# Liver metabolites in mice on a high-fat diet versus a control diet

Mice were fed either a high-fat diet or a standard control diet, and their livers were profiled by untargeted HILIC LC-MS/MS. Prolonged high-fat feeding causes fat accumulation in the mouse liver and is widely used to model metabolic dysfunction-associated steatotic liver disease.

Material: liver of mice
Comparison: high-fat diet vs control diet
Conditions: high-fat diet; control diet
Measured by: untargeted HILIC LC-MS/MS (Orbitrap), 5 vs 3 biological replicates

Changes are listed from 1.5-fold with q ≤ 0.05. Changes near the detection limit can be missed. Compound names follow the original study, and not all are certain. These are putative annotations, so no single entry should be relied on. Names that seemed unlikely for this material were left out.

Of 327 compounds compared, 18 were higher and 11 lower in “high-fat diet” than in “control diet”.

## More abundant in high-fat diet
4'-Phosphopantothenic acid: 3.7-fold, 5/5 agree; PS 18:0_20:4: 2.9-fold, 5/5 agree; SM 18:1;O2/20:0: 2.8-fold, 5/5 agree; SM 18:1;O2/22:0: 2.3-fold, 5/5 agree; PC 38:4: 2.2-fold, 5/5 agree; Deoxycholic acid or Hyodeoxycholic acid: 2.2-fold, 5/5 agree; PE 18:0_20:4: 2.1-fold, 5/5 agree; SM 18:1;O2/18:1: 2.1-fold, 5/5 agree; SM 18:1;O2/18:0: 2-fold, 5/5 agree; PE P-18:0/20:4: 1.9-fold, 5/5 agree; SM 18:1;O2/14:0: 1.9-fold, 5/5 agree; 3-Hydroxyisovaleric acid: 1.8-fold, 5/5 agree; PC 16:0_18:1: 1.7-fold, 5/5 agree; Dehydroascorbic acid: 1.7-fold, 5/5 agree; PC 18:1_18:1: 1.6-fold, 5/5 agree; PC 16:0_20:4: 1.5-fold, 5/5 agree; Cholesterol sulfate: 1.5-fold, 5/5 agree; Sphingosine: 1.5-fold, 5/5 agree.

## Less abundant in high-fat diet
Ergothioneine: 15-fold, 5/5 agree; 4-Guanidinobutanoic acid: 6.8-fold, 5/5 agree; Trimethylamine N-oxide: 5.3-fold, 5/5 agree; Hippuric acid: 5.3-fold, 5/5 agree; PE 16:0_18:2: 2.8-fold, 5/5 agree; N-Acetylarginine: 2.3-fold, 5/5 agree; EPA: 2.1-fold, 5/5 agree; Ketoleucine or 3-Methyl-2-oxovaleric acid: 2-fold, 5/5 agree; 4-Acetamidobutanoic acid: 2-fold, 5/5 agree; Betaine: 1.8-fold, 5/5 agree; Thiamine: 1.7-fold, 5/5 agree.

Several sphingomyelins and arachidonate-containing phospholipids (PS 18:0_20:4, PE 18:0_20:4, PC 38:4) are higher with high-fat feeding. The strongest decreases are in ergothioneine, 4-guanidinobutanoic acid, trimethylamine N-oxide and hippuric acid, and betaine is also lower. Ergothioneine, hippuric acid, trimethylamine N-oxide and betaine come from plant material in chow or from gut microbial metabolism, so they likely track the diets' composition rather than hepatic metabolism alone.